**Farnesyl pyrophosphate**

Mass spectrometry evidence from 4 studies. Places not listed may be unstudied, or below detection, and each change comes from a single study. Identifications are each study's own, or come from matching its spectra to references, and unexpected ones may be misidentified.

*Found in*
cultured cells (Candida albicans) — 1 study
cultured cells (Escherichia coli) — 1 study
SCC13 cells (Homo sapiens) — 1 study
ascending aorta (Homo sapiens) — 1 study

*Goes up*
surgically resected human ascending aorta tissue; thoracic aortic aneurysm vs non-diseased aorta: 1.7x (n=21)